**Metabolites detected in jejunal contents of ducks (Anas platyrhynchos) by positive-mode LC-MS**

Contents of the jejunum, the middle part of the small intestine where most digestion and nutrient absorption take place, were collected from ducks that differed in feed efficiency. They were extracted with methanol and water and surveyed by untargeted reverse-phase liquid chromatography–mass spectrometry in positive ion mode. Gut contents are a mixture of partly digested feed, host secretions such as bile and digestive enzymes, shed cells and products of the resident microbes, so the compounds found can come from any of these sources.

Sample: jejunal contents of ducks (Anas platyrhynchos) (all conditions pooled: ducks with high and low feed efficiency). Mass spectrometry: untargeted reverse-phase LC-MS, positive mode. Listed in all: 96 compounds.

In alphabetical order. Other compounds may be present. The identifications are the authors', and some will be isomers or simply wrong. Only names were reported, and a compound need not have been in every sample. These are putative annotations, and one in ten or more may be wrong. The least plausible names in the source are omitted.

1-Methyladenosine
1-Methylhistidine
2-Aminoadipic acid
4-Acetamidobutanoic acid
4-Guanidinobutanoic acid
5'-Methylthioadenosine
Adenosine
Agmatine
Ala-Ala
Ala-Ile
Ala-Lys
Ala-Pro
Ala-Trp
Ala-Tyr
Ala-Val
AMP
Arginine
Asparagine
Biliverdin
Cadaverine
Carnitine
Carnosine
Citrulline
CMP
Cysteine
Cystine
Cytidine
Cytosine
Daidzein
dAMP
dCMP
Deoxyadenosine
Deoxycytidine
Deoxyguanosine
Deoxyinosine
dTMP
GABA
gamma-Glu-Gln
gamma-Glu-Glu
gamma-Glu-Leu
gamma-Glu-Tyr
Genistein
Glu-Thr
Glutamine
Glutathione
Gly-Leu
Gly-Phe
Gly-Pro
Gly-Tyr
Gly-Val
Glycitein
GMP
Histamine
Hypoxanthine
Indole
Indole-3-acetic acid
Inosine
Isoleucine
Kynurenic acid
Leu-Pro
Maltotetraose
Methionine
Methionine sulfoxide
N-Acetylgalactosamine
N-Acetylputrescine
N6-Acetyllysine
Nicotinamide
Nicotinic acid
Palmitoylethanolamide
Pantothenic acid
Phe-Phe
Phe-Pro
Phenylalanine
Phosphocholine
Pipecolic acid
Proline
Pyridoxal
Riboflavin
S-Adenosylhomocysteine
Spermidine
Sphinganine
Sphingosine
Taurochenodeoxycholic acid
Taurocholic acid
Thr-Leu
Thymine
Tryptophan
Tyr-Ala
Tyr-Tyr
Tyrosine
Uracil
Urocanic acid
Val-Phe
Val-Pro
Valine
Xanthurenic acid

Many free amino acids and short dipeptides were identified, as expected where dietary protein is being broken down and absorbed. Taurine-conjugated bile acids (taurocholic and taurochenodeoxycholic acid) point to bile secreted into the small intestine, and the soy isoflavones daidzein, genistein and glycitein most likely come from soybean meal in the feed rather than from the bird. Microbial and amine metabolites such as indole, indole-3-acetic acid, cadaverine and agmatine were also detected.